## CE 22:4

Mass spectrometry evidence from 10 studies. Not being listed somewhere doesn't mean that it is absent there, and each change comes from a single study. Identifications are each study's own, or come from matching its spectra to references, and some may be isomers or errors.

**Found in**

blood plasma (Homo sapiens) — 4 studies
blood (Homo sapiens) — 1 study
neuroblastoma PDX-derived organoid cells (Homo sapiens) — 1 study
OVCAR-8 cells (Homo sapiens) — 1 study
EO771 cells (Mus musculus) — 1 study
kidney (Mus musculus) — 1 study
retina (Mus musculus) — 1 study
blubber (Tursiops truncatus) — 1 study

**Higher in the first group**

ischemia-reperfusion injury (45 days) vs uninjured, young mice, in kidneys of male C57BL/6J mice: 8-fold (n=3)
ischemia-reperfusion injury (45 days) vs uninjured, aged mice, in kidneys of male C57BL/6J mice: 11-fold (n=3)
MBOAT7 sgRNA vs non-targeting sgRNA, both with empty vector, in human OVCAR-8 ovarian carcinoma cells: 1.9-fold (n=3)
MBOAT7 sgRNA vs non-targeting sgRNA, both with MMD overexpression, in human OVCAR-8 ovarian carcinoma cells: 4.3-fold (n=3)
MBOAT7 sgRNA vs non-targeting sgRNA, both in non-targeting control background, in human OVCAR-8 ovarian carcinoma cells: 1.9-fold (n=3)

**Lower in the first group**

MMD re-expression vs empty vector, both in MMD knockout, in human OVCAR-8 ovarian carcinoma cells: 5.2-fold (n=3)
MMD overexpression vs empty vector, both with non-targeting sgRNA, in human OVCAR-8 ovarian carcinoma cells: 2-fold (n=3)
oxygen-induced retinopathy vs normal development, postnatal day 15, in retinas of C57BL/6J mouse pups: 1.7-fold (n=6)